LPC 24:1

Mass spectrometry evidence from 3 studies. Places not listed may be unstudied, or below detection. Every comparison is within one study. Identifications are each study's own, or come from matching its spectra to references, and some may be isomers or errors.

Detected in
- esophageal squamous cell carcinoma cells (Homo sapiens)  1 study
- blood plasma (Mus musculus)  1 study
- feces (Mus musculus)  1 study